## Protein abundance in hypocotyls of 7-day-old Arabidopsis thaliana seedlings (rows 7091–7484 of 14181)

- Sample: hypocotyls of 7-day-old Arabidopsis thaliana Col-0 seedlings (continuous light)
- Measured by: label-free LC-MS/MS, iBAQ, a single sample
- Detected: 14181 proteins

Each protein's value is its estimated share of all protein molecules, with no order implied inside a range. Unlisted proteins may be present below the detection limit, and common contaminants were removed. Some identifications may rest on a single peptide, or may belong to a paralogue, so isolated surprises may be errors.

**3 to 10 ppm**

| gene | accession | name |
| --- | --- | --- |
| AAP19-2 | O23685 | AP-1 complex subunit sigma-2 |
| ABCB21 | Q9M1Q9 | ABC transporter B family member 21 |
| ABF2 | Q9M7Q4 | ABSCISIC ACID-INSENSITIVE 5-like protein 5 |
| ACBP3 | Q9STX1 | Acyl-CoA-binding domain-containing protein 3 |
| ACLA-2 | O22718 | ATP-citrate synthase alpha chain protein 2 |
| ADF6 | Q9ZSK2 | Actin-depolymerizing factor 6 |
| AFB3 | Q9LPW7 | Protein AUXIN SIGNALING F-BOX 3 |
| AGD4 | Q9SMX5 | ADP-ribosylation factor GTPase-activating protein AGD4 |
| AHP5 | Q8L9T7 | Histidine-containing phosphotransfer protein 5 |
| AL2 | Q9SRM4 | PHD finger protein ALFIN-LIKE 2 |
| ALF4 | Q84VX3 | Aberrant root formation protein 4 |
| ALKBH1A | Q9SA98 | DNA N(6)-methyladenine demethylase ALKBH1A |
| AMC9 | Q9FYE1 | Metacaspase-9 |
| ARF7 | P93022 | Auxin response factor 7 |
| ARI5 | Q8L829 | Probable E3 ubiquitin-protein ligase ARI5 |
| ARID5 | Q0WNR6 | AT-rich interactive domain-containing protein 5 |
| ARP6 | Q8LGE3 | Actin-related protein 6 |
| ARPC2A | Q8LGI3 | Actin-related protein 2/3 complex subunit 2A |
| At1g01180 | AT1G01180 | S-adenosyl-L-methionine-dependent methyltransferases superfamily protein |
| At1g03140 | AT1G03140 | Pre-mRNA-splicing factor 18 |
| At1g03400 | Q94A78 | 1-aminocyclopropane-1-carboxylate oxidase homolog 4 |
| At1g05430 | AT1G05430 | Uncharacterized protein At1g05430 |
| At1g05730 | AT1G05730 | FAM136A-like protein (DUF842) |
| AT1G07030 | AT1G07030 |  |
| At1g07450 | Q8RX32 | Tropinone reductase homolog At1g07450 |
| AT1G10300 | AT1G10300 |  |
| At1g10490 | Q9XIK4 | RNA cytidine acetyltransferase 1 |
| At1g11320 | AT1G11320 | GDSL esterase/lipase |
| At1g11440 | AT1G11440 | At1g11440 |
| At1g11905 | AT1G11905 | Endoplasmic reticulum transmembrane protein |
| At1g12380 | AT1G12380 | DUF7963 domain-containing protein |
| At1g12650 | AT1G12650 | rRNA biogenesis protein RRP36 |
| At1g12830 | AT1G12830 | F13K23.8 protein |
| AT1G14130 | AT1G14130 |  |
| At1g14390 | Q9M9S4 | Probable LRR receptor-like serine/threonine-protein kinase At1g14390 |
| At1g16700 | Q9FX83 | NADH dehydrogenase [ubiquinone] iron-sulfur protein 8-B, mitochondrial |
| At1g16960 | AT1G16960 | DC-UbP/UBTD2 N-terminal domain-containing protein |
| At1g23960 | Q8RXM6 | UPF0725 protein At1g23960 |
| At1g24735 | AT1G24735 | S-adenosyl-L-methionine-dependent methyltransferases superfamily protein |
| At1g26160 | AT1G26160 | 5'-deoxynucleotidase |
| At1g31410 | AT1G31410 | Uncharacterized protein At1g31410 |
| At1g31830 | Q9C6S5 | Probable polyamine transporter At1g31830 |
| At1g31940 | AT1G31940 | Cystic fibrosis transmembrane conductance regulator |
| At1g47380 | Q9FX08 | Probable protein phosphatase 2C 12 |
| At1g48970 | AT1G48970 | Translation initiation factor eIF2B subunit delta |
| At1g51840 | AT1G51840 | Malectin-like domain-containing protein |
| At1g53345 | AT1G53345 | DHHA1 domain protein |
| At1g58060 | F4I9Q5 | DExH-box ATP-dependent RNA helicase DExH7, chloroplastic |
| At1g64680 | AT1G64680 | At1g64680 |
| At1g65150 | AT1G65150 | T23K8.6 |
| At1g65280 | AT1G65280 | DNAJ heat shock N-terminal domain-containing protein |
| At1g67320 | Q84WJ2 | Probable DNA primase large subunit |
| AT1G67510 | AT1G67510 |  |
| At1g71900 | Q94AH3 | Probable magnesium transporter NIPA4 |
| At1g72190 | AT1G72190 | D-isomer specific 2-hydroxyacid dehydrogenase family protein |
| At1g72910 | AT1G72910 | Disease resistance protein, putative |
| At1g74280 | AT1G74280 | Alpha/beta-Hydrolases superfamily protein |
| At1g77260 | Q94KE1 | Probable methyltransferase PMT10 |
| AT1G77420 | AT1G77420 |  |
| At1g78180 | Q9C9R4 | Probable mitochondrial adenine nucleotide transporter BTL2 |
| At1g78520 | AT1G78520 | Carbohydrate-binding X8 domain superfamily protein |
| At1g80940 | AT1G80940 | F23A5.30 protein |
| At2g05250 | AT2G05250 | Uncharacterized protein At2g05250 |
| At2g05260 | AT2G05260 | (thale cress) hypothetical protein |
| At2g05790 | AT2G05790 | glucan endo-1,3-beta-D-glucosidase |
| At2g16660 | AT2G16660 | (thale cress) hypothetical protein |
| At2g16900 | AT2G16900 | Expressed protein |
| At2g17972 | AT2G17972 | Expressed protein |
| At2g18245 | AT2G18245 | Alpha/beta-Hydrolases superfamily protein |
| At2g19880 | AT2G19880 | ceramide glucosyltransferase |
| At2g20010 | AT2G20010 | Gls protein (DUF810) |
| At2g24440 | AT2G24440 | (thale cress) hypothetical protein |
| At2g26340 | AT2G26340 | Expressed protein |
| At2g28310 | AT2G28310 | Trimethylguanosine synthase (DUF707) |
| At2g28600 | AT2G28600 | DEAD/DEAH-box helicase domain-containing protein |
| At2g29150 | Q9ZW03 | Tropinone reductase homolog At2g29150 |
| At2g32000 | F4ISQ7 | DNA topoisomerase 3-beta |
| At2g34570 | AT2G34570 | Uncharacterized protein At2g34570 |
| At2g37540 | AT2G37540 | NAD(P)-binding Rossmann-fold superfamily protein |
| At2g40090 | O04212 | Putative ABC1 protein At2g40090 |
| At2g41250 | AT2G41250 | Haloacid dehalogenase-like hydrolase (HAD) superfamily protein |
| At2g42975 | AT2G42975 | (thale cress) hypothetical protein |
| At2g43540 | AT2G43540 | At2g43540 |
| At2g46000 | AT2G46000 | At2g46000 |
| At2g46230 | AT2G46230 | At2g46230/T3F17.12 |
| At3g01160 | AT3G01160 | Pre-rRNA-processing ESF1-like protein |
| At3g01690 | AT3G01690 | (thale cress) hypothetical protein |
| At3g01790 | AT3G01790 | At1g01640 |
| At3g05070 | AT3G05070 | At3g05070 |
| At3g05165 | Q94AF9 | Sugar transporter ERD6-like 11 |
| At3g06270 | Q7XJ53 | Probable protein phosphatase 2C 35 |
| At3g08947 | AT3G08947 | ARM repeat superfamily protein |
| At3g09050 | AT3G09050 | 8-amino-7-oxononanoate synthase |
| At3g09570 | AT3G09570 | Lung seven transmembrane receptor family protein |
| At3g10030 | AT3G10030 | UMP kinase |
| At3g10760 | AT3G10760 | (thale cress) hypothetical protein |
| At3g12030 | AT3G12030 | Calcium load-activated calcium channel |
| At3g14090 | AT3G14090 | Exocyst subunit Exo70 family protein |
| At3g15450 | AT3G15450 | Aluminum induced protein with YGL and LRDR motifs |
| At3g15650 | AT3G15650 | Alpha/beta-Hydrolases superfamily protein |
| AT3G17750 | AT3G17750 |  |
| At3g29130 | AT3G29130 | KxDL motif protein |
| At3g48195 | AT3G48195 | Uncharacterized protein At3g48195 |
| At3g48200 | AT3G48200 | Transmembrane protein |
| At3g51620 | AT3G51620 | Uncharacterized protein At3g51620 |
| At3g51950 | Q9SV09 | Zinc finger CCCH domain-containing protein 46 |
| At3g54130 | Q9M391 | Ataxin-3 homolog |
| At3g54290 | AT3G54290 | At3g54290 |
| At3g54826 | AT3G54826 | DNL-type domain-containing protein |
| At3g54970 | AT3G54970 | D-aminoacid aminotransferase-like PLP-dependent enzymes superfamily protein |
| At3g55600 | AT3G55600 | At3g55600 |
| At3g55980 | Q93ZS9 | Zinc finger CCCH domain-containing protein 47 |
| At3g56080 | Q9LYN3 | Probable methyltransferase PMT22 |
| At3g62080 | AT3G62080 | Uncharacterized protein At3g62080 |
| At3g62330 | AT3G62330 | Zinc knuckle (CCHC-type) family protein |
| At4g01590 | AT4G01590 | DNA-directed RNA polymerase III subunit |
| At4g02400 | AT4G02400 | U3 ribonucleoprotein (Utp) family protein |
| At4g02715 | AT4G02715 | AT4G02715 protein |
| At4g03130 | AT4G03130 | BRCT domain-containing DNA repair protein |
| At4g07950 | AT4G07950 | DNA-directed RNA polymerase subunit |
| AT4G10030 | AT4G10030 |  |
| At4g10360 | AT4G10360 | AT4G10360 protein |
| At4g10730 | AT4G10730 | Uncharacterized protein AT4g10730 |
| At4g12770 | Q0WQ57 | Auxilin-related protein 2 |
| At4g13860 | AT4G13860 | RNA-binding (RRM/RBD/RNP motifs) family protein |
| AT4G15820 | AT4G15820 |  |
| At4g17270 | Q9M0M4 | Putative MO25-like protein At4g17270 |
| At4g17486 | Q93VG8 | DeSI-like protein At4g17486 |
| At4g18593 | Q570P7 | Probable inactive dual specificity protein phosphatase-like At4g18593 |
| At4g19450 | AT4G19450 | Major facilitator superfamily protein |
| At4g20320 | AT4G20320 | CTP synthase (glutamine hydrolyzing) |
| At4g20820 | Q9SVG5 | Berberine bridge enzyme-like 18 |
| At4g25290 | AT4G25290 | DNA photolyase |
| At4g31930 | AT4G31930 | Mitochondrial glycoprotein family protein |
| At4g32610 | AT4G32610 | Copper ion binding protein |
| At4g36390 | Q8H0V1 | CDK5RAP1-like protein |
| At4g36610 | AT4G36610 | (thale cress) hypothetical protein |
| At4g38670 | AT4G38670 | Thaumatin-like protein |
| At4g40050 | AT4G40050 | Signal transducer, putative (DUF3550/UPF0682) |
| At5g01230 | AT5G01230 | Putative tRNA (cytidine(32)/guanosine(34)-2'-O)-methyltransferase |
| AT5G05060 | AT5G05060 |  |
| At5g05180 | AT5G05180 | Myosin heavy chain, striated protein |
| At5g07590 | AT5G07590 | WD repeat-containing protein WRAP73 |
| At5g09450 | Q94B59 | Pentatricopeptide repeat-containing protein At5g09450, mitochondrial |
| At5g09960 | AT5G09960 | (thale cress) hypothetical protein |
| At5g10950 | AT5G10950 | Tudor/PWWP/MBT superfamily protein |
| At5g11600 | AT5G11600 | Uncharacterized protein At5g11600 |
| At5g11700 | AT5G11700 | Uncharacterized protein At5g11700 |
| At5g13260 | AT5G13260 | Coiled-coil domain-containing protein SCD2 |
| At5g14710 | AT5G14710 | (thale cress) hypothetical protein |
| At5g17090 | AT5G17090 | Cystatin/monellin superfamily protein |
| At5g18210 | AT5G18210 | (thale cress) hypothetical protein |
| At5g18250 | AT5G18250 | Transmembrane protein |
| At5g18940 | AT5G18940 | At5g18940 |
| At5g19300 | AT5G19300 | At5g19300 |
| At5g19850 | AT5G19850 | AB hydrolase-1 domain-containing protein |
| At5g22120 | AT5G22120 | Uncharacterized protein At5g22120 |
| At5g24010 | Q9FLW0 | Probable receptor-like protein kinase At5g24010 |
| At5g28220 | AT5G28220 | ER membrane protein complex subunit 2 |
| At5g36290 | Q93Y38 | GDT1-like protein 3 |
| AT5G37480 | AT5G37480 |  |
| AT5G39600 | AT5G39600 |  |
| At5g39900 | Q9FLE4 | Translation factor GUF1 homolog, mitochondrial |
| At5g44410 | Q9FI25 | Berberine bridge enzyme-like 27 |
| At5g44450 | Q5PP70 | Alpha N-terminal protein methyltransferase 1 |
| At5g49220 | AT5G49220 | (thale cress) hypothetical protein |
| At5g51840 | AT5G51840 | RAB6-interacting golgin |
| At5g52370 | AT5G52370 | 28S ribosomal S34 protein |
| At5g55125 | AT5G55125 | Ribosomal protein L31 |
| At5g57370 | AT5G57370 | U4/U6.U5 small nuclear ribonucleoprotein 27kDa protein domain-containing protein |
| At5g59960 | AT5G59960 | K-stimulated pyrophosphate-energized sodium pump protein |
| At5g61220 | AT5G61220 | (thale cress) hypothetical protein |
| AT5G62030 | AT5G62030 |  |
| At5g62550 | AT5G62550 | Microtubule-associated futsch-like protein |
| At5g64480 | AT5G64480 | At5g64480 |
| At5g65170 | AT5G65170 | VQ domain-containing protein |
| At5g65650 | AT5G65650 | Uncharacterized protein |
| At5g65960 | AT5G65960 | Uncharacterized protein |
| At5g67050 | AT5G67050 | Alpha/beta-Hydrolases superfamily protein |
| AtbZIP52 | AT1G06850 |  |
| ATG13A | Q9SCK0 | Autophagy-related protein 13a |
| ATG8G | Q9LZZ9 | Autophagy-related protein 8g |
| ATI2 | Q8VY98 | ATG8-interacting protein 2 |
| ATRPC14 | AT2G29540 |  |
| AVT3A | Q9FKY3 | Amino acid transporter AVT3A |
| B'ETA | Q9LU89 | Serine/threonine protein phosphatase 2A 59 kDa regulatory subunit B' eta isoform |
| BAGP1 | Q8W4D4 | BAG-associated GRAM protein 1 |
| BASS6 | Q8VYY4 | Probable sodium/metabolite cotransporter BASS6, chloroplastic |
| BBD2 | Q93VH2 | Bifunctional nuclease 2 |
| BGLU24 | Q9LKR7 | Beta-glucosidase 24 |
| BLI | Q9LIQ9 | Protein BLISTER |
| BRIZ1 | E5KGE0 | BRAP2 RING ZnF UBP domain-containing protein 1 |
| CAF1-10 | Q9LEU4 | Probable CCR4-associated factor 1 homolog 10 |
| CALS3 | Q9LXT9 | Callose synthase 3 |
| CaMKMT | F4JNX3 | Calmodulin-lysine N-methyltransferase |
| CAR1 | Q9FHP6 | Protein C2-DOMAIN ABA-RELATED 1 |
| CBSCBSPB1 | Q9FMV3 | CBS domain-containing protein CBSCBSPB1 |
| CBSDUF3 | Q9ZQR4 | DUF21 domain-containing protein At2g14520 |
| CBSDUFCH1 | Q9LK65 | Putative DUF21 domain-containing protein At3g13070, chloroplastic |
| CCR2 | O80963 | Serine/threonine-protein kinase-like protein CCR2 |
| CCZ1A | F4I2S4 | Vacuolar fusion protein CCZ1 homolog A |
| CDS3 | Q1PE48 | Phosphatidate cytidylyltransferase 3 |
| CGLD27 | Q9FN15 | Protein CONSERVED IN THE GREEN LINEAGE AND DIATOMS 27, chloroplastic |
| CIPK9 | Q9MAM1 | CBL-interacting serine/threonine-protein kinase 9 |
| CLPX2 | F4K7F6 | CLP protease regulatory subunit CLPX2, mitochondrial |
| CNTE1 | Q5FYU1 | Acyl-CoA hydrolase 1 |
| CNX2 | Q39055 | GTP 3',8-cyclase, mitochondrial |
| COPT1 | Q39065 | Copper transporter 1 |
| COX15 | Q9FKT8 | Heme A synthase COX15 |
| COX19-2 | AT1G69750 |  |
| CPK24 | Q9SIQ7 | Calcium-dependent protein kinase 24 |
| CRK10 | Q8GYA4 | Cysteine-rich receptor-like protein kinase 10 |
| CSLC4 | Q9LJP4 | Xyloglucan glycosyltransferase 4 |
| CSTF77 | Q8GUP1 | Cleavage stimulation factor subunit 77 |
| CXE11 | Q9LK21 | Probable carboxylesterase 11 |
| CYCL1-1 | Q8RWV3 | Cyclin-L1-1 |
| CYP71B36 | Q9LIP4 | Cytochrome P450 71B36 |
| CYP81D1 | Q9FG65 | Cytochrome P450 81D1 |
| CYP95 | Q8RWY7 | Peptidyl-prolyl cis-trans isomerase CYP95 |
| D6PKL1 | Q9SUA3 | Serine/threonine-protein kinase D6PKL1 |
| DI19-1 | Q39083 | Protein DEHYDRATION-INDUCED 19 |
| DIM1A | O22268 | Ribosomal RNA small subunit methyltransferase |
| DIR18 | Q9T0H8 | Dirigent protein 18 |
| DIR21 | Q9SS03 | Dirigent protein 21 |
| DMS3 | Q94A79 | Protein DEFECTIVE IN MERISTEM SILENCING 3 |
| DRB1 | O04492 | Double-stranded RNA-binding protein 1 |
| DTX44 | Q84K71 | Protein DETOXIFICATION 44, chloroplastic |
| EDA30 | F4J2C8 | Protein EMBRYO SAC DEVELOPMENT ARREST 30 |
| EFR | C0LGT6 | LRR receptor-like serine/threonine-protein kinase EFR |
| ELF5A-1 | Q9XI91 | Eukaryotic translation initiation factor 5A-1 |
| EMB506 | Q9SQK3 | Ankyrin repeat domain-containing protein EMB506, chloroplastic |
| EML | Q9M9H3 | Embryogenesis-like protein |
| EOL1 | F4JF14 | Protein ENHANCER OF LHP1 1 |
| ETG1 | Q501D5 | Mini-chromosome maintenance complex-binding protein |
| EX2 | Q94AT5 | Protein EXECUTER 2, chloroplastic |
| EXO70B1 | Q9FGH9 | Exocyst complex component EXO70B1 |
| FAD8 | P48622 | Temperature-sensitive sn-2 acyl-lipid omega-3 desaturase (ferredoxin), chloroplastic |
| FBN5 | Q5M755 | Fibrillin-5, chloroplastic |
| FHY3 | Q9LIE5 | Protein FAR-RED ELONGATED HYPOCOTYL 3 |
| FIM1 | Q7G188 | Fimbrin-1 |
| GALT6 | Q9LV16 | Hydroxyproline O-galactosyltransferase GALT6 |
| GATA28 | Q8H1G0 | GATA transcription factor 28 |
| GAUT13 | Q0WV13 | Probable galacturonosyltransferase 13 |
| GEK1 | Q9ZPQ3 | D-aminoacyl-tRNA deacylase |
| GH3.5 | O81829 | Indole-3-acetic acid-amido synthetase GH3.5 |
| GLE1 | Q0WPZ7 | mRNA export factor GLE1 |
| GONST3 | Q9S845 | GDP-mannose transporter GONST3 |
| GOS11 | Q9LMP7 | Golgi SNAP receptor complex member 1-1 |
| GRXC3 | Q9FVX1 | Glutaredoxin-C3 |
| HAB1 | Q9CAJ0 | Protein phosphatase 2C 16 |
| HAG1 | Q9AR19 | Histone acetyltransferase GCN5 |
| HIC | Q9ZUZ0 | 3-ketoacyl-CoA synthase 13 |
| HIPP06 | Q9LZF1 | Heavy metal-associated isoprenylated plant protein 6 |
| HRD1A | Q9LW77 | ERAD-associated E3 ubiquitin-protein ligase HRD1A |
| HSP21.7 | Q9FIT9 | 21.7 kDa class VI heat shock protein |
| HVA22A | Q9S7V4 | HVA22-like protein a |
| HYH | Q8W191 | Transcription factor HY5-like |
| ICR3 | Q9LSS5 | Interactor of constitutive active ROPs 3 |
| IDM1 | F4IXE7 | Increased DNA methylation 1 |
| ILP1 | Q9FNN3 | Transcriptional repressor ILP1 |
| IMPA9 | F4KF65 | Importin subunit alpha-9 |
| IQD29 | A0A1P8B0B7 | Protein IQ-DOMAIN 29 |
| IRX10L | Q940Q8 | Probable beta-1,4-xylosyltransferase IRX10L |
| IRX9H | Q9SXC4 | Probable beta-1,4-xylosyltransferase IRX9H |
| KAPP | P46014 | Protein phosphatase 2C 70 |
| KLCR2 | Q9LII8 | Protein KINESIN LIGHT CHAIN-RELATED 2 |
| L2HGDH | Q9LES4 | L-2-hydroxyglutarate dehydrogenase, mitochondrial |
| LAC17 | Q9FJD5 | Laccase-17 |
| LDL1 | Q8VXV7 | Lysine-specific histone demethylase 1 homolog 1 |
| LECRK41 | O80939 | L-type lectin-domain containing receptor kinase IV.1 |
| LIP1P | Q8LEE8 | Lipoyl synthase, chloroplastic |
| LSH5 | Q9FGH2 | Protein LIGHT-DEPENDENT SHORT HYPOCOTYLS 5 |
| MAP2A | Q9FV49 | Methionine aminopeptidase 2A |
| MED16 | F4JGZ1 | Mediator of RNA polymerase II transcription subunit 16 |
| MED23 | F4I4P3 | Mediator of RNA polymerase II transcription subunit 23 |
| MED25 | Q7XYY2 | Mediator of RNA polymerase II transcription subunit 25 |
| MED30 | Q9FMV4 | Mediator of RNA polymerase II transcription subunit 30 |
| MED6 | F4IXJ7 | Mediator of RNA polymerase II transcription subunit 6 |
| MEE14 | Q9XIM0 | CCG-binding protein 1 |
| MRG1 | Q94C32 | Protein MRG1 |
| MTA | O82486 | N(6)-adenosine-methyltransferase MT-A70-like |
| MTB | Q94AI4 | N6-adenosine-methyltransferase non-catalytic subunit MTB |
| MTERF4 | Q9ZT96 | Transcription termination factor MTERF4, chloroplastic |
| MUB4 | Q9LSD8 | Membrane-anchored ubiquitin-fold protein 4 |
| MYOB1 | F4HXQ7 | Myosin-binding protein 1 |
| NEDP1 | Q9LSS7 | NEDD8-specific protease 1 |
| NHD1 | Q9LT68 | Sodium/proton antiporter 1 |
| NIC2 | Q9FMX7 | Nicotinamidase 2 |
| NOC2 | Q9ZPV5 | Nucleolar complex-associated protein 2 |
| NOC4 | F4IMH3 | Protein NUCLEOLAR COMPLEX ASSOCIATED 4 |
| NOF1 | Q8H1E7 | Protein NUCLEOLAR FACTOR 1 |
| NPSN12 | Q9LNH6 | Novel plant SNARE 12 |
| NUDT25 | Q9C6Z2 | Nudix hydrolase 25 |
| OBAP2C | Q9C7N3 | Oil body-associated protein 2C |
| OCP3 | Q8H0V5 | Protein OVEREXPRESSOR OF CATIONIC PEROXIDASE 3 |
| OCT5 | Q9SAK7 | Organic cation/carnitine transporter 5 |
| OFUT35 | Q94BY4 | O-fucosyltransferase 35 |
| OFUT39 | Q0WUZ5 | O-fucosyltransferase 39 |
| OSB4 | Q9FYJ2 | Protein OSB4, chloroplastic |
| P23-2 | Q6ID70 | Co-chaperone protein p23-2 |
| PAO2 | Q9SKX5 | Polyamine oxidase 2 |
| PAT07 | Q0WQK2 | Probable protein S-acyltransferase 7 |
| PAT1H2 | Q94C98 | Protein PAT1 homolog 2 |
| PBL1 | Q8H186 | Probable serine/threonine-protein kinase PBL1 |
| PCMP-H38 | Q9FI80 | Pentatricopeptide repeat-containing protein At5g48910 |
| PCN | Q8RXU6 | WD repeat-containing protein PCN |
| PCR8 | Q9M815 | Protein PLANT CADMIUM RESISTANCE 8 |
| PDF1.1 | P30224 | Defensin-like protein 13 |
| PDLP7 | Q0WPN8 | Plasmodesmata-located protein 7 |
| PDP2 | Q9SF36 | PWWP domain-containing protein 2 |
| PER60 | Q9FMR0 | Peroxidase 60 |
| PEX1 | Q9FNP1 | Peroxisomal ATPase PEX1 |
| PEX6 | Q8RY16 | Peroxisomal ATPase PEX6 |
| PHIP1 | Q9M3B8 | Phragmoplastin interacting protein 1 |
| PHOX1 | F4IRM4 | Protein PHOX1 |
| PHOX3 | F4K487 | Protein PHOX3 |
| PHT1-6 | Q9ZWT3 | Probable inorganic phosphate transporter 1-6 |
| PIF4 | Q8W2F3 | Transcription factor PIF4 |
| PIP5K8 | Q8RY89 | Phosphatidylinositol 4-phosphate 5-kinase 8 |
| PLA2-ALPHA | Q8S8N6 | Phospholipase A2-alpha |
| PME32 | Q9LXK7 | Probable pectinesterase/pectinesterase inhibitor 32 |
| PME41 | Q8RXK7 | Probable pectinesterase/pectinesterase inhibitor 41 |
| PMP22 | Q9ZS51 | Peroxisomal membrane protein PMP22 |
| PNC1 | Q9MA90 | Peroxisomal adenine nucleotide carrier 1 |
| PNC2 | Q8VZS0 | Peroxisomal adenine nucleotide carrier 2 |
| PNSB4 | Q8RXS1 | Photosynthetic NDH subunit of subcomplex B 4, chloroplastic |
| POLD1 | Q9LVN7 | DNA polymerase delta catalytic subunit |
| PPD7 | F4J7A7 | PsbP domain-containing protein 7, chloroplastic |
| PRA1E | Q9FRR1 | PRA1 family protein E |
| PREP2 | Q8VY06 | Presequence protease 2, chloroplastic/mitochondrial |
| PRORP1 | Q66GI4 | Proteinaceous RNase P 1, chloroplastic/mitochondrial |
| PRP40C | Q9LT25 | Pre-mRNA-processing protein 40C |
| PRS2 | Q42583 | Ribose-phosphate pyrophosphokinase 2, chloroplastic |
| PXC1 | Q9SJQ1 | Leucine-rich repeat receptor-like protein kinase PXC1 |
| PYL5 | Q9FLB1 | Abscisic acid receptor PYL5 |
| RABF2A | P31582 | Ras-related protein RABF2a |
| RALF1 | Q9SRY3 | Protein RALF-like 1 |
| RBL | Q5E915 | Protein RBL |
| RBL4 | F4JBM4 | RHOMBOID-like protein 4 |
| RNS3 | P42815 | Ribonuclease 3 |
| RPP8L4 | Q9FJK8 | Probable disease resistance RPP8-like protein 4 |
| RPS15AE | Q9M0E0 | Small ribosomal subunit protein uS8my |
| RS40 | P92965 | Serine/arginine-rich splicing factor RS40 |
| RSA1 | F4IS91 | Protein SHORT ROOT IN SALT MEDIUM 1 |
| rsgA | Q4V399 | Small ribosomal subunit biogenesis GTPase RsgA 1, mitochondrial |
| RUG3 | Q9FJG9 | RCC1 domain-containing protein RUG3, mitochondrial |
| RUK | F4JY37 | Serine/threonine-protein kinase RUNKEL |
| RUS1 | Q7X6P3 | Protein root UVB sensitive 1, chloroplastic |
| S-RBP11 | Q9FFZ6 | Small RNA-binding protein 11, chloroplastic |
| SAP11 | Q8VZ42 | Zinc finger AN1 and C2H2 domain-containing stress-associated protein 11 |
| SBP3 | Q9LK38 | Selenium-binding protein 3 |
| SBT2.5 | O64481 | Subtilisin-like protease SBT2.5 |
| SERK1 | Q94AG2 | Somatic embryogenesis receptor kinase 1 |
| SIZ1 | Q680Q4 | E3 SUMO-protein ligase SIZ1 |
| SKI2 | F4JAA5 | DExH-box ATP-dependent RNA helicase DExH11 |
| SMO2-2 | Q8VWZ8 | Methylsterol monooxygenase 2-2 |
| SPHK2 | F2Y4A3 | Sphingosine kinase 2 |
| SPI | F4HZB2 | Protein SPIRRIG |
| SPY | Q96301 | Probable UDP-N-acetylglucosamine--peptide N-acetylglucosaminyltransferase SPINDLY |
| SRFR1 | F4JS25 | Suppressor of RPS4-RLD 1 |
| SRL1 | Q8RWB1 | Pre-mRNA splicing factor SR-like 1 |
| STKL1 | Q8LG05 | Transcription factor STKL1 |
| STR7 | Q1JPN0 | Rhodanese-like domain-containing protein 7 |
| SUGTL4 | Q9SCW7 | Sugar transporter ERD6-like 1 |
| SULTR3;5 | Q94LW6 | Probable sulfate transporter 3.5 |
| SWEETIE | F4HRS2 | Protein SWEETIE |
| TAF12B | Q940A7 | Transcription initiation factor TFIID subunit 12b |
| TAF15 | Q9AST1 | Transcription initiation factor TFIID subunit 15 |
| TBL35 | Q8RXQ1 | Protein trichome birefringence-like 35 |
| TBR | Q9FG35 | Protein trichome birefringence |
| TENA_E | Q9ASY9 | Bifunctional TENA-E protein |
| TGA6 | Q39140 | Transcription factor TGA6 |
| THY-2 | Q05763 | Bifunctional dihydrofolate reductase-thymidylate synthase 2 |
| TIM14-1 | Q8RV04 | Mitochondrial import inner membrane translocase subunit TIM14-1 |
| TIM21 | Q1G3L1 | Probable mitochondrial import inner membrane translocase subunit TIM21 |
| TNO1 | F4I9A2 | Trans-Golgi network-localized SYP41-interacting protein 1 |
| TON1B | Q9FQ24 | Protein TONNEAU 1b |
| TRZ1 | Q8LGU7 | tRNase Z TRZ1 |
| TRZ2 | Q8L633 | tRNase Z TRZ2, chloroplastic |
| TTL3 | Q9SIN1 | Inactive TPR repeat-containing thioredoxin TTL3 |
| TUN | Q8L7M0 | UDP-glycosyltransferase TURAN |
| TYRAAT1 | Q944B6 | Arogenate dehydrogenase 1, chloroplastic |
| UGT76C4 | Q9FI98 | UDP-glycosyltransferase 76C4 |
| UGT79B8 | O81010 | UDP-glycosyltransferase 79B8 |
| UPL1 | Q8GY23 | E3 ubiquitin-protein ligase UPL1 |
| URGT1 | Q9SRE4 | UDP-rhamnose/UDP-galactose transporter 1 |
| VIII-2 | F4K0A6 | Myosin-2 |
| VIP5 | Q9C950 | Protein RTF1 homolog |
| VIR | F4J8G7 | Protein virilizer homolog |
| VPS25 | Q8VZC9 | Vacuolar protein sorting-associated protein 25 |
| VSR7 | Q8L7E3 | Vacuolar-sorting receptor 7 |
| XPO1B | F4IZR5 | Protein EXPORTIN 1B |
| YSL2 | Q6R3K9 | Metal-nicotianamine transporter YSL2 |
| ZIP11 | Q94EG9 | Zinc transporter 11 |